== Metabolites in rumen wall tissue of beef cattle at slaughter (rumen community type A) ==

Pieces of the rumen wall from the central ventral sac were taken from beef cattle at slaughter, rinsed in buffer to remove digesta and stored in RNAlater. The animals had been fed a barley, silage and maize-grains basal diet and carried rumen community type A, a microbiome state dominated by the protozoa Isotricha and Entodinium. The rumen epithelium absorbs and metabolizes short-chain fatty acids produced by microbial fermentation. Metabolites were profiled by untargeted reverse-phase LC-MS/MS.

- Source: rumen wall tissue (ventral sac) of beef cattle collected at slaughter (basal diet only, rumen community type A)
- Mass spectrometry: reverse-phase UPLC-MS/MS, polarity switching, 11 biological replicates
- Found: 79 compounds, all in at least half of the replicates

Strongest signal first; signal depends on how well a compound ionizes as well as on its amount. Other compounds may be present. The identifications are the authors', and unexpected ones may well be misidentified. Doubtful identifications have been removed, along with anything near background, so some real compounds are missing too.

Choline; Creatine; Betaine; Hypoxanthine; Carnitine; Creatinine; Nicotinic acid; CAR 2:0; Lactic acid; Glutamic acid; Nicotinamide; Inosine; Phosphocholine; Adenine; CAR 4:0; Phenylalanine; Ala-Tyr; Pantothenic acid; Proline; Leucine; Guanosine; Methionine; Tyrosine; ADP-ribose; p-Cresol sulfate; Histidine; Glutathione disulfide.
Arginine; Xanthine; AMP; Hippuric acid; Isoleucine; 1-Methylhistidine; Dimethylarginine; Indole-3-acetic acid; CAR 5:0; N6-Acetyllysine; GMP; CAR 3:0; Leu-Pro; Carnosine; CDP-choline; 3-Methyl-2-oxovaleric acid; Adenosine; Uric acid; Leu-Ala; CAR 6:0; Thiamine; gamma-Glu-Leu; 4-Hydroxyproline; 2-Oxoadipic acid; 1-Methyladenosine; Tryptophan; Pyroglutamic acid.
2-Hydroxybutyric acid; UDP-N-acetylglucosamine; Trimethylamine N-oxide; Glutamine; NAD+; Threonine; Ala-Pro; Glucose; Lysine; Pro-Hyp; Aspartic acid; Cytosine; Cytidine; UMP; Malic acid; Uracil; Taurine; Uridine; CAR 8:0; Ornithine; IMP; Phenylacetylglutamine; 4-Pyridoxic acid; Citrulline; Serine.

Acylcarnitines are prominent, including butyrylcarnitine (CAR 4:0), in line with the epithelium's oxidation of microbially produced butyrate. Microbial co-metabolites such as p-cresol sulfate, hippuric acid and indole-3-acetic acid are detected and may come from blood or residual digesta. The tissue was held in a salt-based RNA preservative, which may have leached some small molecules.